## Phospholipid changes between day 3 and day 1 of thrombopoietin-driven differentiation of mouse bone marrow megakaryocytes

Bone marrow cells from C57BL/6J mice were cultured with thrombopoietin, which drives megakaryocyte maturation toward platelet production. Megakaryocytes enriched on a BSA gradient after 3 days were compared with those after 1 day. Glycerophospholipids were measured by negative-mode direct-infusion shotgun mass spectrometry, with amounts normalized to internal standards and protein.

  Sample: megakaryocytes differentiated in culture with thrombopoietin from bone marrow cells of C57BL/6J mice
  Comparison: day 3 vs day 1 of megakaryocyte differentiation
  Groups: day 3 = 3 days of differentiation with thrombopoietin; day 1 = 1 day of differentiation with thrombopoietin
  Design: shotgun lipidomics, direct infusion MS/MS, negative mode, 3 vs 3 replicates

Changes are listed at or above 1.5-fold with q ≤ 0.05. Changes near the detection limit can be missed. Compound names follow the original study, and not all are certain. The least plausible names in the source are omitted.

Of 83 compounds tested, 35 were higher and 13 lower in “day 3” than in “day 1”.

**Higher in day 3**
PG 18:1_18:1: 34×, 3/3 agree, q=4e-06; PS 18:1_18:1: 20×, 3/3 agree, q=5e-06; PA 18:1_18:1: 16×, 3/3 agree, q=2e-06; PG 18:1_18:2: 13×, 3/3 agree, q=1e-05; PE 18:1_18:1: 13×, 3/3 agree, q=2e-06; PI 18:0_20:3: 12×, 3/3 agree, q=1e-05; CL 70:6: 10×, 3/3 agree, q=0.002; PC 16:1_18:1: 8.1×, 3/3 agree, q=4e-06; PC 16:0_16:1: 5.7×, 3/3 agree, q=5e-06; PE 18:0_20:3: 5.6×, 3/3 agree, q=3e-05; PI 18:1_18:1: 5.5×, 3/3 agree, q=0.002; CL 72:7: 4.5×, 3/3 agree, q=0.0001; PE 18:1_18:2: 4.1×, 3/3 agree, q=0.0002; PE 16:0_18:1: 4.1×, 3/3 agree, q=3e-05; PC 18:1_18:1: 3.8×, 3/3 agree, q=5e-05; PC 16:1_18:0: 3.5×, 3/3 agree, q=0.0001; PG 18:2_18:2: 3.5×, 3/3 agree, q=0.0006; PG 16:0_18:1: 3.3×, 3/3 agree, q=0.0001; LPE 18:1: 3.1×, 3/3 agree, q=0.002; PG 16:0_18:2: 2.9×, 3/3 agree, q=0.002; PG 18:0_18:1: 2.6×, 2/2 agree, q=0.003; PG 16:0_16:0: 2.4×, 3/3 agree, q=0.0006; PA 18:1_18:2: 2.3×, 3/3 agree, q=0.004; PE O-18:1_22:6: 2.3×, 3/3 agree, q=0.002; PE O-16:1_22:6: 2.2×, 3/3 agree, q=0.005.
PC 16:0_18:1: 2.1×, 3/3 agree, q=0.002; PS 18:0_20:3: 2.1×, 3/3 agree, q=0.005; PI 18:1_18:2: 2×, 3/3 agree, q=0.03; PA 16:0_18:1: 2×, 3/3 agree, q=0.002; PE O-18:0/22:6: 1.9×, 3/3 agree, q=0.01; PE 18:1_22:4: 1.8×, 3/3 agree, q=0.04; PE 16:0_18:2: 1.6×, 3/3 agree, q=0.03; PE O-18:1_22:5: 1.5×, 3/3 agree, q=0.01.

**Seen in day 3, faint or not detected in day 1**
PS 18:0_18:1: 3/3 replicates; PI 16:0_20:3: 3/3 replicates.

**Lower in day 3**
PC 18:0_20:4: 2.8×, 3/3 agree, q=0.0005; PC 18:2_18:2: 2.4×, 3/3 agree, q=0.002; PC 18:0_18:2: 2.3×, 3/3 agree, q=0.007; PC 16:0_22:5: 2.1×, 3/3 agree, q=0.006; PC 18:0_22:6: 2×, 3/3 agree, q=0.007; PC 18:1_20:4: 2×, 3/3 agree, q=0.004; PC 16:0_20:4: 2×, 3/3 agree, q=0.004; PC 16:0_22:6: 1.9×, 3/3 agree, q=0.003; PC 16:0_18:2: 1.7×, 3/3 agree, q=0.02; CL 72:8: 1.6×, 3/3 agree, q=0.03.

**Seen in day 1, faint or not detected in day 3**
PE 18:0_22:4: 3/3 replicates; PE O-18:0/20:4: 3/3 replicates; PE 18:0_22:6: 3/3 replicates.

Most increases are in species carrying oleate (18:1) or palmitoleate (16:1), and many belong to the anionic classes PG, PS, PA and PI. Most decreases are PCs with polyunsaturated chains (20:4, 22:5, 22:6, 18:2). Longer culture, maturation and changes in the purity of the megakaryocyte fraction all contribute to the difference, so it cannot be attributed to differentiation alone.